# Plasma lipids and acylcarnitines in adults six months after hospitalization for COVID-19 compared with healthy adults

Adults hospitalized with laboratory-confirmed COVID-19, with either severe or non-severe disease, gave EDTA blood plasma again about six months after admission. Many reported lingering symptoms such as fatigue, weakness or breathlessness, the picture known as long COVID. Healthy adults matched for age and sex were sampled during the same period. Lipids and acylcarnitines were quantified with a targeted direct-injection tandem mass spectrometry assay calibrated against isotope-labelled standards.

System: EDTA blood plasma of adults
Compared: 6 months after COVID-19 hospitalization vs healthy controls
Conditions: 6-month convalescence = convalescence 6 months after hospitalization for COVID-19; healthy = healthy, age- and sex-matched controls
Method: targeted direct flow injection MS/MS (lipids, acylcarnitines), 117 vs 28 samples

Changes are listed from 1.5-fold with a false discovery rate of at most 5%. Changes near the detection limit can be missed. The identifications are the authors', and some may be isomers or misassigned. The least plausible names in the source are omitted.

Of 344 compounds tested, 70 were higher and 3 lower in “6-month convalescence” than in “healthy”.

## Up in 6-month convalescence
TG 16:1_32:2	3.6-fold, q=0.04
TG 18:0_36:1	2.6-fold, q=0.0003
TG 16:1_32:0	2.5-fold, q=0.0007
TG 16:1_28:0	2.4-fold, q=0.001
TG 14:0_34:0	2.1-fold, q=0.0009
TG 14:0_32:2	2.1-fold, q=0.003
TG 17:0_32:1	1.9-fold, q=0.002
TG 14:0_34:1	1.9-fold, q=0.001
CE 20:1	1.9-fold, q=3e-05
TG 18:1_36:2	1.9-fold, q=0.0004
TG 14:0_34:2	1.9-fold, q=0.002
TG 16:1_32:1	1.9-fold, q=0.007
TG 16:0_38:7	1.9-fold, q=0.003
TG 14:0_38:5	1.8-fold, q=0.01
TG 16:0_36:6	1.8-fold, q=0.008
TG 18:0_32:0	1.8-fold, q=0.007
TG 14:0_34:3	1.8-fold, q=0.004
TG 18:1_33:0	1.8-fold, q=0.001
TG 20:2_32:0	1.7-fold, q=0.01
TG 18:0_34:3	1.7-fold, q=0.0009
TG 18:1_36:0	1.7-fold, q=0.02
TG 20:3_32:0	1.7-fold, q=0.009
TG 20:2_32:1	1.7-fold, q=0.003
TG 18:0_36:2	1.7-fold, q=0.003
TG 18:1_32:0	1.7-fold, q=0.004
TG 18:2_36:4	1.7-fold, q=0.008
TG 18:3_36:4	1.7-fold, q=0.01
TG 18:1_36:3	1.7-fold, q=0.003
TG 18:3_36:2	1.7-fold, q=0.005
TG 17:1_34:3	1.7-fold, q=0.003
TG 20:1_30:1	1.7-fold, q=0.04
LPC 16:1	1.7-fold, q=1e-09
TG 18:1_36:4	1.7-fold, q=0.005
TG 18:1_36:1	1.6-fold, q=0.009
TG 18:0_34:2	1.6-fold, q=0.003
TG 18:2_36:0	1.6-fold, q=0.004
TG 17:1_34:1	1.6-fold, q=0.003
TG 18:1_36:5	1.6-fold, q=0.008
TG 20:4_32:0	1.6-fold, q=0.01
TG 18:2_36:2	1.6-fold, q=0.003
TG 16:1_36:2	1.6-fold, q=0.0005
TG 18:3_36:3	1.6-fold, q=0.01
TG 14:0_38:4	1.6-fold, q=0.04
TG 18:2_36:1	1.6-fold, q=0.003
TG 17:0_36:4	1.6-fold, q=0.003
TG 18:1_36:6	1.6-fold, q=0.01
TG 18:1_34:1	1.6-fold, q=0.0007
TG 20:0_32:3	1.6-fold, q=0.002
TG 18:2_32:0	1.6-fold, q=0.008
TG 18:3_36:1	1.6-fold, q=0.008
TG 18:3_34:1	1.6-fold, q=0.005
TG 20:2_34:2	1.6-fold, q=0.003
TG 18:1_31:0	1.6-fold, q=0.003
TG 18:2_33:1	1.6-fold, q=0.003
TG 18:2_36:3	1.6-fold, q=0.01
TG 18:2_33:0	1.6-fold, q=0.003
TG 18:0_38:7	1.5-fold, q=0.04
TG 20:2_34:3	1.5-fold, q=0.003
TG 16:1_34:3	1.5-fold, q=0.002
TG 16:1_36:1	1.5-fold, q=0.002
TG 18:2_34:4	1.5-fold, q=0.02
TG 20:1_32:1	1.5-fold, q=0.007
TG 18:2_34:3	1.5-fold, q=0.004
TG 18:3_34:0	1.5-fold, q=0.006
TG 16:1_36:3	1.5-fold, q=0.001
TG 18:3_34:2	1.5-fold, q=0.01
LPC 14:0	1.5-fold, q=0.0003
TG 17:0_34:1	1.5-fold, q=0.005
TG 20:2_34:1	1.5-fold, q=0.004
TG 18:2_34:0	1.5-fold, q=0.003

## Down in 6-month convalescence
CAR 12:0	1.8-fold, q=2e-05
CAR 12:1	1.7-fold, q=0.0007
CAR 5:0;DC	1.5-fold, q=5e-05

Nearly all of the higher species are triacylglycerols, spread across many chain lengths and degrees of unsaturation, together with a few lysophosphatidylcholines and CE 20:1. The medium-chain acylcarnitines CAR 12:0 and CAR 12:1 and a dicarboxylic C5 carnitine run lower. Triacylglycerol names give one fatty acid and the summed composition of the other two. Plasma triacylglycerols also track recent meals, body weight and metabolic disease, and the controls were matched only on age and sex.